# Liver metabolites of C57BL/6 mice exposed to manganese or vehicle, at postnatal days 21 and 56 (rows 1–155 of 311)

Mice received about 15 mg of manganese per kg per day as MnCl2, or a vehicle, from postnatal day 1. Dosing was by mouth until weaning at day 21 and through drinking water thereafter. Liver was sampled at day 21 or day 56 for untargeted metabolomics. The liver removes excess manganese into bile and also carries out most tryptophan breakdown through the kynurenine pathway.

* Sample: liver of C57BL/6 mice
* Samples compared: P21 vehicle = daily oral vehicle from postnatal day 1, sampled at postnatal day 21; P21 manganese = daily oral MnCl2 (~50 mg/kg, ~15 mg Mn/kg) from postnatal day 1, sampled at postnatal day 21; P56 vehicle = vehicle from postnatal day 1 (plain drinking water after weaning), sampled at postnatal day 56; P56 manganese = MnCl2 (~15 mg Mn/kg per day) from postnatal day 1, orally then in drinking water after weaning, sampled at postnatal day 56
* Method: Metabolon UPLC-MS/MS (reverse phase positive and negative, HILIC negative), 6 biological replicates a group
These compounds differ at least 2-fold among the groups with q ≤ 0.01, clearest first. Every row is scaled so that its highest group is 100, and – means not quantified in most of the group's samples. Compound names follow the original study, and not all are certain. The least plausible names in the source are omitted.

metabolite	P21 vehicle	P21 manganese	P56 vehicle	P56 manganese
Cholest-4-en-3-one	32	100	3	3
Ergothioneine	13	5	69	100
Cer 32:1;O2 (tentative)	36	100	9	6
Lauric acid	18	100	5	4
Retinol	7	14	39	100
Retinal	7	18	35	100
N-Acetylhistidine	56	10	100	96
SM 18:2;O2/24:2 (tentative)	58	100	8	10
3-Hydroxydodecanoic acid	26	100	10	9
PC 14:0_16:0	66	100	16	15
S-Methylmethionine	38	6	100	91
CAR 12:0	23	100	9	8
Cer 18:2;O2/16:0 (tentative)	20	100	13	14
Cer 18:0;O2/16:0	45	100	19	17
FA 14:2 (tentative)	39	100	14	11
CAR 8:0;DC	35	100	11	9
Formiminoglutamic acid	17	100	21	8
N-Acetylglutamine	51	15	74	100
N2,N5-Diacetylornithine	12	2	41	100
SM 18:2;O2/23:1 (tentative)	52	100	19	21
Ribose 1-phosphate	17	18	38	100
DG 18:2_22:6 (tentative)	38	100	18	13
4-Hydroxyphenyllactic acid	25	13	82	100
3-Methylglutarylcarnitine	53	100	9	12
Tiglylcarnitine	27	100	15	12
Cer 42:3;O2 (tentative)	52	100	21	23
LPC P-18:1 (tentative)	45	100	21	31
3'-AMP	35	100	23	18
SM 18:1;O2/14:0 or SM 16:1;O2/16:0 (tentative)	62	100	19	14
LPC 14:0	66	100	17	30
Equol sulfate	53	4	60	100
N1-Methyl-4-pyridone-3-carboxamide	21	11	71	100
Glucosamine 6-phosphate	11	8	55	100
Genistein sulfate (tentative)	20	5	70	100
PE 16:0_16:1 (tentative)	41	17	68	100
LacCer 18:1;O2/16:0	30	100	21	19
Cer 18:1;O2/16:0	42	100	26	21
SM 18:0;O2/16:0 (tentative)	49	100	23	25
2-Methylcitric acid or Homocitric acid	34	100	25	24
Sphingadienine	39	100	23	26
Adenosine 2'-phosphate	46	100	27	17
Enterolactone sulfate	29	6	100	98
CAR 20:2 (tentative)	70	100	29	16
Deoxyuridine	100	73	38	18
IMP	7	32	51	100
Campesterol	34	22	80	100
Asparagine	46	100	34	19
Hexanoylglycine	21	16	65	100
LPE 16:1 (tentative)	41	16	55	100
Deoxyguanosine	76	100	23	20
Galactonic acid	79	100	28	30
Itaconic acid	11	100	23	12
DG 18:1_18:1 (tentative)	27	10	91	100
Guanidoacetic acid	64	100	22	22
Nicotinic acid riboside	100	33	34	12
Cer 18:1;O2/16:0;OH	37	100	19	21
SM 40:3;O2 (tentative)	86	100	24	36
3-Hydroxypyridine sulfate	30	6	100	57
Pro-Ala	78	100	34	24
gamma-Tocopherol or beta-Tocopherol	100	94	23	27
3-Hydroxybutyric acid	24	100	18	16
3-Hydroxymyristic acid	36	100	22	20
PC 18:1_20:3 (tentative)	10	20	58	100
PA 18:0_18:2 (tentative)	85	100	45	13
Pro-Hyp	80	100	30	29
N-Acetylarginine	18	12	40	100
PE 16:0_18:1	62	32	92	100
N-Acetyl-2-aminoadipic acid	30	10	76	100
Cer 35:1;O2 (tentative)	68	100	30	22
3-Hydroxysebacic acid	18	100	12	13
N4-Acetylcytidine	49	100	36	22
Inosine	35	33	61	100
LPC 14:0 (tentative)	74	100	20	36
PC P-16:0/22:6 (tentative)	44	100	30	32
Stearoyl ethanolamide	56	19	76	100
Taurocholic acid	29	100	22	27
PC 18:0_18:1	43	35	96	100
14-HDoHE or 17-HDoHE	44	100	37	19
N-Acetylisoputreanine	29	100	21	20
Cer 18:1;O2/18:0 (tentative)	79	100	41	19
Gluconic acid	69	100	41	28
Thymine	75	100	39	31
N2,N2-Dimethylguanosine	100	91	40	34
19,20-DiHDPA	59	100	31	27
N1-Methyl-2-pyridone-5-carboxamide	34	18	80	100
Pro-Gly	93	100	41	31
LPC 16:1 (tentative)	39	24	60	100
Glucose 6-phosphate	17	14	63	100
Folic acid	19	19	100	76
3-Hydroxydodecanedioic acid (tentative)	29	100	27	22
Adenylosuccinic acid	12	32	60	100
PC 14:0_20:4 (tentative)	90	100	27	40
DG 18:2_18:3 (tentative)	100	62	34	17
Imidazolelactic acid	21	9	28	100
LPE 20:1 (tentative)	28	20	54	100
Methyl phosphate	23	29	34	100
4-(Methylamino)butanoic acid	62	16	68	100
CAR 14:0	45	100	29	25
Phosphoethanolamine	65	100	42	31
3-Hydroxyadipic acid	16	100	22	11
2-Aminooctanoic acid	95	100	24	31
LPE P-16:0 (tentative)	50	100	29	36
N-Acetylneuraminic acid	49	100	36	32
dAMP	78	100	37	24
Protoporphyrin IX	40	100	28	29
CAR 16:0;OH	36	100	29	22
Capryloylglycine	22	24	100	98
7-Ketodeoxycholic acid	74	12	100	92
Fructose 6-phosphate	24	21	79	100
Thiamine monophosphate	30	100	30	39
2-Methylguanosine	86	100	41	33
gamma-Glu-Thr	22	32	100	95
CAR 22:6 (tentative)	52	100	36	27
2-Hydroxyphenylacetic acid	64	100	32	18
FA 22:4	31	100	17	16
Putrescine	55	100	21	19
Adenylyl-(3'-5')-uridine	41	100	27	28
12-HEPE	49	100	43	21
2-Oxoarginine (tentative)	52	17	94	100
Oxindolylalanine	100	90	62	33
PC O-16:0/20:4 (tentative)	47	100	42	34
PG 16:0_18:1	60	37	91	100
HexCer 18:1;O2/16:0	63	100	39	29
HexCer 18:1;O2/18:0	100	62	41	15
Phenylacetyltaurine	100	13	55	58
PC O-16:0/18:2 (tentative)	54	100	33	33
SM 18:1;O2/22:0 (tentative)	48	37	71	100
SM 42:3;O2 (tentative)	75	100	39	37
SM 18:1;O2/16:0;O (tentative)	52	100	32	39
3-Ureidopropionic acid	61	31	100	91
CAR 6:0	39	23	100	90
LPC 24:0	45	100	34	38
LPC 20:0	12	16	15	100
2'-O-Methyluridine	89	31	100	66
Palmitoylethanolamide	80	29	94	100
CAR 6:0;DC	78	100	42	19
LPC 20:1 (tentative)	28	30	61	100
N-Acetylasparagine	67	32	88	100
FA 22:2	19	100	16	15
MG 20:2	23	100	15	12
FA 22:5	25	100	16	14
LPC 18:1 (tentative)	49	32	84	100
Xanthosine	47	28	52	100
PC 16:1_18:2 (tentative)	76	39	100	98
SM 18:1;O2/22:1 or SM 18:2;O2/22:0 or SM 16:1;O2/24:1 (tentative)	35	27	42	100
PC 16:0_16:1 (tentative)	52	38	79	100
Citric acid	17	100	32	73
Trigonelline	100	15	48	49
Heptanoylglycine	34	24	70	100
PC 38:2 (tentative)	38	34	60	100
CAR 9:0	43	27	78	100
Pyridoxamine	54	100	39	41
PE P-16:0/20:4 (tentative)	67	100	41	46
dGMP	66	100	37	31
3-Hydroxyisovaleric acid	48	100	39	31

Chow-derived compounds such as ergothioneine and retinol are highest in the day-56 groups. Manganese-exposed pups at day 21 show the highest levels of lauric acid, medium-chain acylcarnitines such as CAR 12:0, and 3-hydroxybutyrate. These are markers of milk-fat oxidation and ketogenesis, so the pattern may partly reflect differences in suckling or feeding around weaning rather than manganese alone.